Serum lipids in men hospitalized with COVID-19 compared with healthy men (Homo sapiens, reverse-phase negative-mode LC-MS)

The patients were men admitted to hospital with SARS-CoV-2 infection confirmed by RT-PCR. None was in intensive care or had received tocilizumab or high-dose corticosteroids when the serum was drawn. The controls were uninfected male healthcare workers from the same hospital. Reverse-phase chromatography with negative-mode mass spectrometry mainly detects free fatty acids and lysophospholipids such as lysophosphatidic acids (LPA).

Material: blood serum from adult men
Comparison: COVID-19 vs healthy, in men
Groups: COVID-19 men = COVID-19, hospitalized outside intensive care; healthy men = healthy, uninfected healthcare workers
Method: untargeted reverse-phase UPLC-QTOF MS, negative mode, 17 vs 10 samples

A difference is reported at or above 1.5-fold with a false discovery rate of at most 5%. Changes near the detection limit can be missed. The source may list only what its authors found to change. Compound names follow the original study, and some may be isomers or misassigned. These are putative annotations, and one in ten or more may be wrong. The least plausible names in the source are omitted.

Of 11 compounds compared, 2 were higher and 1 lower in “COVID-19 men” than in “healthy men”.

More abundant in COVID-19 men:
{"Name": "Palmitoleic acid", "Fold": "2.7-fold"}
{"Name": "Arachidonic acid", "Fold": "2.3-fold"}

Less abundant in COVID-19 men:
{"Molecule": "LPA 18:2", "Fold": "2.4-fold"}

Free palmitoleic and arachidonic acid were higher in the patients, while LPA 18:2 was lower. Hospitalized patients differ from working controls in diet, fasting and medication, and many received hydroxychloroquine, so these factors may contribute alongside the infection.